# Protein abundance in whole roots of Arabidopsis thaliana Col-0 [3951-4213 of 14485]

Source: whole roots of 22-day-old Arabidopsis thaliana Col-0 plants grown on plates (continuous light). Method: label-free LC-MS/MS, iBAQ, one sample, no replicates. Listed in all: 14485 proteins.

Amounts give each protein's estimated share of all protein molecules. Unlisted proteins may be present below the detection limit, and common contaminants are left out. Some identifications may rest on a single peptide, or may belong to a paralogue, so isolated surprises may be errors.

| rank | gene | description | amount (ppm) |
| --- | --- | --- | --- |
| 3951 | At2g19970 | At2g19970 | 23 |
| 3952 | At1g14620 | Large ribosomal subunit protein mL46 | 23 |
| 3953 | GRP23 | Pentatricopeptide repeat-containing protein At1g10270 | 23 |
| 3954 | At3g09540 | Pectate lyase | 23 |
| 3955 | PFD5 | Prefoldin subunit 5 | 23 |
| 3956 | At3g57990 | Uncharacterized protein | 23 |
| 3957 | LESV | Protein LIKE EARLY STARVATION, chloroplastic | 23 |
| 3958 | At5g09390 | OCRE domain-containing protein | 23 |
| 3959 | At5g35735 | Cytochrome b561 and DOMON domain-containing protein At5g35735 | 23 |
| 3960 | SEC23E | Protein transport protein SEC23 E | 23 |
| 3961 | At5g05210 | AT5g05210/K2A11_8 | 23 |
| 3962 | At1g55090 | Glutamine-dependent NAD(+) synthetase | 23 |
| 3963 | MUB3 | Membrane-anchored ubiquitin-fold protein 3 | 23 |
| 3964 | RAR1 | Cysteine and histidine-rich domain-containing protein RAR1 | 23 |
| 3965 | At3g07810 | Putative RNA-binding protein | 23 |
| 3966 | SPK1 | Guanine nucleotide exchange factor SPIKE 1 | 23 |
| 3967 | At2g19385 | At2g19385 | 23 |
| 3968 | CTN | Splicing factor Cactin | 23 |
| 3969 | ABCB19 | ABC transporter B family member 19 | 23 |
| 3970 | UBP24 | Ubiquitin carboxyl-terminal hydrolase 24 | 23 |
| 3971 | TIM10 | Mitochondrial import inner membrane translocase subunit TIM10 | 23 |
| 3972 | AHL20 | AT-hook motif nuclear-localized protein 20 | 23 |
| 3973 | CCR4-1 | Carbon catabolite repressor protein 4 homolog 1 | 23 |
| 3974 | At5g55050 | GDSL esterase/lipase At5g55050 | 23 |
| 3975 | RBX1A | RING-box protein 1a | 23 |
| 3976 | At4g20820 | Berberine bridge enzyme-like 18 | 23 |
| 3977 | GPX3 | Probable glutathione peroxidase 3, mitochondrial | 23 |
| 3978 | At5g59730 | Exocyst subunit Exo70 family protein | 23 |
| 3979 | UGT88A1 | UDP-glycosyltransferase 88A1 | 23 |
| 3980 | REIL2 | Cytoplasmic 60S subunit biogenesis factor REI1 homolog 2 | 23 |
| 3981 | AMC1 | Metacaspase-1 | 23 |
| 3982 | SUN2 | SUN domain-containing protein 2 | 23 |
| 3983 | AT5G50310 |  | 23 |
| 3984 | At4g27740 | Protein yippee-like At4g27740 | 23 |
| 3985 | MTPA2 | Metal tolerance protein A2 | 23 |
| 3986 | At3g03330 | AT3g03330/T21P5_25 | 23 |
| 3987 | HCC1 | Protein SCO1 homolog 1, mitochondrial | 23 |
| 3988 | At1g56423 | Uncharacterized protein | 23 |
| 3989 | At5g14120 | (thale cress) hypothetical protein | 23 |
| 3990 | At2g18900 | Uncharacterized protein At2g18900 | 23 |
| 3991 | CLPP3 | ATP-dependent Clp protease proteolytic subunit 3, chloroplastic | 23 |
| 3992 | At3g19000 | 2-oxoglutarate (2OG) and Fe(II)-dependent oxygenase superfamily protein | 23 |
| 3993 | AT3G11450 |  | 23 |
| 3994 | POT3 | Potassium transporter 3 | 23 |
| 3995 | TFCE | Tubulin-folding cofactor E | 23 |
| 3996 | At5g48440 | FAD-dependent oxidoreductase domain-containing protein 1 | 23 |
| 3997 | PVA22 | Vesicle-associated protein 2-2 | 23 |
| 3998 | LECRK41 | L-type lectin-domain containing receptor kinase IV.1 | 23 |
| 3999 | AT5G16280 |  | 23 |
| 4000 | AT4G17140 |  | 23 |
| 4001 | At5g18200 | ADP-glucose phosphorylase | 23 |
| 4002 | At4g23420 | NAD(P)-binding Rossmann-fold superfamily protein | 23 |
| 4003 | RABF2A | Ras-related protein RABF2a | 23 |
| 4004 | FHIT | Bifunctional bis(5'-adenosyl)-triphosphatase/adenylylsulfatase FHIT | 23 |
| 4005 | GET3B | ATPase GET3B | 23 |
| 4006 | MIRO2 | Mitochondrial Rho GTPase 2 | 23 |
| 4007 | At1g06620 | 1-aminocyclopropane-1-carboxylate oxidase homolog 1 | 23 |
| 4008 | TPS9 | Probable alpha,alpha-trehalose-phosphate synthase [UDP-forming] 9 | 23 |
| 4009 | CBSCBS2 | SNF1-related protein kinase regulatory subunit gamma-1-like | 23 |
| 4010 | SYP32 | Syntaxin-32 | 22 |
| 4011 | WAT1 | Protein WALLS ARE THIN 1 | 22 |
| 4012 | CYP72A11 | Cytochrome P450 72A11 | 22 |
| 4013 | RABA5C | Ras-related protein RABA5c | 22 |
| 4014 | HGO | Homogentisate 1,2-dioxygenase | 22 |
| 4015 | MTV1 | Protein MODIFIED TRANSPORT TO THE VACUOLE 1 | 22 |
| 4016 | At1g75220 | Sugar transporter ERD6-like 6 | 22 |
| 4017 | At5g20200 | Nucleoporin-like protein | 22 |
| 4018 | At3g59500 | Integral membrane HRF1 family protein | 22 |
| 4019 | ACA10 | Calcium-transporting ATPase 10, plasma membrane-type | 22 |
| 4020 | At4g27120 | DDRGK domain-containing protein 1 | 22 |
| 4021 | NDT2 | Nicotinamide adenine dinucleotide transporter 2, mitochondrial | 22 |
| 4022 | At5g30495 | Fcf2 pre-rRNA processing protein | 22 |
| 4023 | PVA21 | Vesicle-associated protein 2-1 | 22 |
| 4024 | CPSF160 | Cleavage and polyadenylation specificity factor subunit 1 | 22 |
| 4025 | RPS16-1 | Small ribosomal subunit protein bS16cy | 22 |
| 4026 | At1g36730 | Probable eukaryotic translation initiation factor 5-1 | 22 |
| 4027 | At5g03905 | Iron-sulfur assembly protein IscA-like 2, mitochondrial | 22 |
| 4028 | At2g03505 | At2g03505 | 22 |
| 4029 | At1g31160 | HINT 2 | 22 |
| 4030 | PAP15 | Purple acid phosphatase 15 | 22 |
| 4031 | ZDS1 | Zeta-carotene desaturase, chloroplastic/chromoplastic | 22 |
| 4032 | CSP3 | Cold shock domain-containing protein 3 | 22 |
| 4033 | RPT4B | 26S proteasome regulatory subunit S10B homolog B | 22 |
| 4034 | HPD | 4-hydroxyphenylpyruvate dioxygenase | 22 |
| 4035 | GGT1 | Glutathione hydrolase 1 | 22 |
| 4036 | At2g39630 | Nucleotide-diphospho-sugar transferases superfamily protein | 22 |
| 4037 | CM2 | Chorismate mutase 2 | 22 |
| 4038 | OEP80 | Outer envelope protein 80, chloroplastic | 22 |
| 4039 | PES1 | Phytyl ester synthase 1, chloroplastic | 22 |
| 4040 | At1g63310 | Uncharacterized protein At1g63310 | 22 |
| 4041 | RIBA1 | Bifunctional riboflavin biosynthesis protein RIBA 1, chloroplastic | 22 |
| 4042 | FIM5 | Fimbrin-5 | 22 |
| 4043 | CAMTA2 | Calmodulin-binding transcription activator 2 | 22 |
| 4044 | CURT1B | Protein CURVATURE THYLAKOID 1B, chloroplastic | 22 |
| 4045 | At1g49140 | NADH dehydrogenase [ubiquinone] 1 beta subcomplex subunit 10-A | 22 |
| 4046 | At3g21540 | Putative WD-repeat protein | 22 |
| 4047 | XI-2 | Myosin-6 | 22 |
| 4048 | At3g20380 | TRAF-like family protein | 22 |
| 4049 | At1g75510 | At1g75700 | 22 |
| 4050 | At1g14170 | F7A19.25 protein | 22 |
| 4051 | ARO2 |  | 22 |
| 4052 | PGM | Phosphoglycerate mutase-like protein | 22 |
| 4053 | At3g52390 | At3g52390 | 22 |
| 4054 | AHL6 | AT-hook motif nuclear-localized protein 6 | 22 |
| 4055 | AGT3 | Alanine--glyoxylate aminotransferase 2 homolog 2, mitochondrial | 22 |
| 4056 | At5g19630 | Alpha/beta-Hydrolases superfamily protein | 22 |
| 4057 | EXA1 | Protein ESSENTIAL FOR POTEXVIRUS ACCUMULATION 1 | 22 |
| 4058 | At5g10050 | 3-oxoacyl-[acyl-carrier-protein] reductase | 22 |
| 4059 | At4g36440 | G-protein coupled receptor | 22 |
| 4060 | At5g07360 | Amidase family protein | 22 |
| 4061 | At1g28590 | GDSL esterase/lipase At1g28590 | 22 |
| 4062 | 4CLL5 | Peroxisomal OPC-8:0-CoA ligase 1 | 22 |
| 4063 | BRN1 | RNA-binding protein BRN1 | 22 |
| 4064 | At1g05910 | ATPase family AAA domain-containing protein At1g05910 | 22 |
| 4065 | KIN11 | SNF1-related protein kinase catalytic subunit alpha KIN11 | 22 |
| 4066 | At4g32680 | Transmembrane protein | 22 |
| 4067 | FYPP1 | Phytochrome-associated serine/threonine-protein phosphatase 1 | 22 |
| 4068 | TET3 | Tetraspanin-3 | 22 |
| 4069 | AFPH2 | AFP homolog 2 | 22 |
| 4070 | FOLB2 | Dihydroneopterin aldolase 2 | 22 |
| 4071 | At4g37820 | Transmembrane protein | 22 |
| 4072 | RPL5 | Large ribosomal subunit protein uL5c | 22 |
| 4073 | LRR-RLK | Probable leucine-rich repeat receptor-like serine/threonine-protein kinase At3g14840 | 22 |
| 4074 | At2g28360 | SIT4 phosphatase-associated family protein | 22 |
| 4075 | At4g27020 | AT4g27020/F10M23_360 | 22 |
| 4076 | CYP71A12 | Cytochrome P450 71A12 | 22 |
| 4077 | TMK3 | Receptor-like kinase TMK3 | 22 |
| 4078 | RFC2 | Replication factor C subunit 2 | 22 |
| 4079 | At2g12400 | Uncharacterized protein At2g12400 | 22 |
| 4080 | At3g08780 | AT3g08780/F17O14_25 | 22 |
| 4081 | ANN3 | Annexin D3 | 22 |
| 4082 | GMT1 | Glycosylinositol phosphorylceramide mannosyl transferase 1 | 22 |
| 4083 | NUP50B | Nuclear pore complex protein NUP50B | 22 |
| 4084 | TPR2 | Topless-related protein 2 | 22 |
| 4085 | GALAK | Galacturonokinase | 22 |
| 4086 | RPS5B | Small ribosomal subunit protein uS7y | 22 |
| 4087 | 4CLL9 | 4-coumarate--CoA ligase-like 9 | 22 |
| 4088 | At2g35736 | Uncharacterized protein | 22 |
| 4089 | At3g59840 | Allyl alcohol dehydrogenase-like protein | 22 |
| 4090 | At5g38640 | Translation initiation factor eIF2B subunit delta | 22 |
| 4091 | At5g23390 | AT5g23390/T32G24_2 | 22 |
| 4092 | SWA1 | Protein SLOW WALKER 1 | 22 |
| 4093 | RRP46 | Exosome complex exonuclease RRP46 homolog | 22 |
| 4094 | NRPA2 | DNA-directed RNA polymerase I subunit 2 | 22 |
| 4095 | At3g19990 | Uncharacterized protein At3g19990 | 22 |
| 4096 | BETAC-AD | Beta-adaptin-like protein C | 22 |
| 4097 | At3g62010 | Metal ion-binding protein | 22 |
| 4098 | APF1 | Aspartyl protease family protein 1 | 22 |
| 4099 | AMT1-1 | Ammonium transporter 1 member 1 | 22 |
| 4100 | At3g17900 | AT3g17900/MEB5_12 | 22 |
| 4101 | At3g55605 | At3g55605 | 22 |
| 4102 | CPK12 | Calcium-dependent protein kinase 12 | 22 |
| 4103 | RH29 | Putative DEAD-box ATP-dependent RNA helicase 29 | 22 |
| 4104 | GATB | Glutamyl-tRNA(Gln) amidotransferase subunit B, chloroplastic/mitochondrial | 22 |
| 4105 | TAF15B | Transcription initiation factor TFIID subunit 15b | 22 |
| 4106 | AGAL2 | Alpha-galactosidase 2 | 22 |
| 4107 | KIN14B | Kinesin-like protein KIN-14B | 22 |
| 4108 | At1g50570 | At1g50570 | 22 |
| 4109 | PIP | Proline iminopeptidase | 22 |
| 4110 | NSRA | Nuclear speckle RNA-binding protein A | 21 |
| 4111 | LAC11 | Laccase-11 | 21 |
| 4112 | APUM5 | Pumilio homolog 5 | 21 |
| 4113 | TPS10 | Probable alpha,alpha-trehalose-phosphate synthase [UDP-forming] 10 | 21 |
| 4114 | At2g26210 | Uncharacterized protein At2g26210 | 21 |
| 4115 | PLR3 | Probable pinoresinol-lariciresinol reductase 3 | 21 |
| 4116 | SRP14 | Signal recognition particle 14 kDa protein | 21 |
| 4117 | OXA1L | Mitochondrial inner membrane protein OXA1-like | 21 |
| 4118 | At1g71750 | Hypoxanthine phosphoribosyltransferase | 21 |
| 4119 | AT3G01740 |  | 21 |
| 4120 | At1g52540 | non-specific serine/threonine protein kinase | 21 |
| 4121 | At3g06040 | Ribosomal protein L12/ ATP-dependent Clp protease adaptor protein ClpS family protein | 21 |
| 4122 | CYP71B7 | Cytochrome P450 71B7 | 21 |
| 4123 | SGPP | Haloacid dehalogenase-like hydrolase domain-containing protein Sgpp | 21 |
| 4124 | PPOX1 | Protoporphyrinogen oxidase 1, chloroplastic | 21 |
| 4125 | DTX35 | Protein DETOXIFICATION 35 | 21 |
| 4126 | KINB2 | SNF1-related protein kinase regulatory subunit beta-2 | 21 |
| 4127 | GLIP2 | GDSL esterase/lipase 2 | 21 |
| 4128 | BSD2 | Protein BUNDLE SHEATH DEFECTIVE 2, chloroplastic | 21 |
| 4129 | At3g52610 | GATA zinc finger protein | 21 |
| 4130 | NOC3 | Nucleolar complex-associated protein 3 | 21 |
| 4131 | At2g14835 | Expressed protein | 21 |
| 4132 | At5g50380 | Exocyst subunit Exo70 family protein | 21 |
| 4133 | COG1 | Conserved oligomeric Golgi complex subunit 1 | 21 |
| 4134 | At1g06840 | Probable LRR receptor-like serine/threonine-protein kinase At1g06840 | 21 |
| 4135 | SPS2 | Probable sucrose-phosphate synthase 2 | 21 |
| 4136 | CLASP | CLIP-associated protein | 21 |
| 4137 | ECT3 | YTH domain-containing protein ECT3 | 21 |
| 4138 | SEC1A | Berberine bridge enzyme-like 1 | 21 |
| 4139 | CP31B | RNA-binding protein CP31B, chloroplastic | 21 |
| 4140 | AT5G46190 |  | 21 |
| 4141 | LWD1 | WD repeat-containing protein LWD1 | 21 |
| 4142 | AMY3 | Alpha-amylase 3, chloroplastic | 21 |
| 4143 | At3g18430 | Calcineurin b subunit (Protein phosphatase 2b regulatory subunit)-like protein | 21 |
| 4144 | At1g08940 | Phosphoglycerate mutase-like protein AT74H | 21 |
| 4145 | At4g15930 | Dynein light chain | 21 |
| 4146 | At5g63180 | Probable pectate lyase 22 | 21 |
| 4147 | At5g13560 | At5g13560 | 21 |
| 4148 | AT5G54870 |  | 21 |
| 4149 | At5g19680 | Protein phosphatase 1 regulatory inhibitor subunit PPP1R7 homolog | 21 |
| 4150 | PME25 | Probable pectinesterase/pectinesterase inhibitor 25 | 21 |
| 4151 | At5g09880 | Splicing factor-like protein | 21 |
| 4152 | AT3G06670 |  | 21 |
| 4153 | COG2 | Conserved oligomeric Golgi complex subunit 2 | 21 |
| 4154 | CLPX1 | CLP protease regulatory subunit CLPX1, mitochondrial | 21 |
| 4155 | ELP1 | Elongator complex protein 1 | 21 |
| 4156 | CBSCBSPB4 |  | 21 |
| 4157 | At4g01290 | Uncharacterized protein At4g01290 | 21 |
| 4158 | SSL6 | Protein STRICTOSIDINE SYNTHASE-LIKE 6 | 21 |
| 4159 | CURT1A | Protein CURVATURE THYLAKOID 1A, chloroplastic | 21 |
| 4160 | SBE2.2 | 1,4-alpha-glucan-branching enzyme 2-2, chloroplastic/amyloplastic | 21 |
| 4161 | At3g49601 | Pre-mRNA-splicing factor | 21 |
| 4162 | ABCG37 | ABC transporter G family member 37 | 21 |
| 4163 | At3g01590 | glucose-6-phosphate 1-epimerase | 21 |
| 4164 | LPCAT1 | Lysophospholipid acyltransferase 1 | 21 |
| 4165 | SRF6 | Protein STRUBBELIG-RECEPTOR FAMILY 6 | 21 |
| 4166 | ABCI8 | Iron-sulfur cluster assembly SufBD family protein ABCI8, chloroplastic | 21 |
| 4167 | AT5G17440 |  | 21 |
| 4168 | SCD1 | DENN domain and WD repeat-containing protein SCD1 | 21 |
| 4169 | PRS3 | Ribose-phosphate pyrophosphokinase 3, chloroplastic | 21 |
| 4170 | At4g05400 | At4g05400 | 21 |
| 4171 | At5g64030 | Probable methyltransferase PMT26 | 21 |
| 4172 | A3G2XYLT | Anthocyanidin 3-O-glucoside 2'''-O-xylosyltransferase | 21 |
| 4173 | At3g27230 | At3g27230 | 21 |
| 4174 | NCBP | Eukaryotic translation initiation factor NCBP | 21 |
| 4175 | AKR4C11 | Aldo-keto reductase family 4 member C11 | 21 |
| 4176 | MORF5 | Multiple organellar RNA editing factor 5, chloroplastic/mitochondrial | 21 |
| 4177 | WLIN2A | LIM domain-containing protein WLIM2a | 21 |
| 4178 | At1g04780 | (thale cress) hypothetical protein | 21 |
| 4179 | LHCA4 | Chlorophyll a-b binding protein 4, chloroplastic | 21 |
| 4180 | At1g20760 | Uncharacterized protein At1g20760 | 21 |
| 4181 | KMS1 | Vacuole membrane protein KMS1 | 21 |
| 4182 | MCM3 | DNA replication licensing factor MCM3 | 21 |
| 4183 | RGXT3 | UDP-D-xylose:L-fucose alpha-1,3-D-xylosyltransferase 3 | 21 |
| 4184 | AT5G51410 |  | 21 |
| 4185 | MSBP2 | Membrane steroid-binding protein 2 | 21 |
| 4186 | HGL1 |  | 21 |
| 4187 | CPK6 | Calcium-dependent protein kinase 6 | 21 |
| 4188 | At1g60620 | DNA-directed RNA polymerases I and III subunit RPAC1 | 20 |
| 4189 | CYP710A2 | Cytochrome P450 710A2 | 20 |
| 4190 | AT5G43100 |  | 20 |
| 4191 | ATO | Splicing factor SF3a60 homolog | 20 |
| 4192 | YLS8 | Thioredoxin-like protein YLS8 | 20 |
| 4193 | At3g12010 | C18orf8 | 20 |
| 4194 | CYP71A16 | Cytochrome P450 71A16 | 20 |
| 4195 | PSBO2 | Oxygen-evolving enhancer protein 1-2, chloroplastic | 20 |
| 4196 | MIA40 | Mitochondrial intermembrane space import and assembly protein 40 homolog | 20 |
| 4197 | NAA20 | N-terminal acetyltransferase B complex catalytic subunit NAA20 | 20 |
| 4198 | ZFWD2 | Zinc finger CCCH domain-containing protein 63 | 20 |
| 4199 | AT5G59840 |  | 20 |
| 4200 | DIR23 | Dirigent protein 23 | 20 |
| 4201 | MCM4 | DNA replication licensing factor MCM4 | 20 |
| 4202 | At5g50150 | AT5G50150 protein | 20 |
| 4203 | PRA1F3 | PRA1 family protein F3 | 20 |
| 4204 | CID10 | Polyadenylate-binding protein-interacting protein 10 | 20 |
| 4205 | AT3G62840 |  | 20 |
| 4206 | RMD5 | Protein RMD5 homolog | 20 |
| 4207 | At5g10950 | Tudor/PWWP/MBT superfamily protein | 20 |
| 4208 | At2g32170 | Uncharacterized protein At2g32170 | 20 |
| 4209 | At1g59600 | ZCW7 | 20 |
| 4210 | At1g19530 | DNA polymerase epsilon catalytic subunit A | 20 |
| 4211 | OVA2 | Isoleucine--tRNA ligase, chloroplastic/mitochondrial | 20 |
| 4212 | At5g39180 | Germin-like protein subfamily 1 member 19 | 20 |
| 4213 | PRN2 | Pirin-like protein 2 | 20 |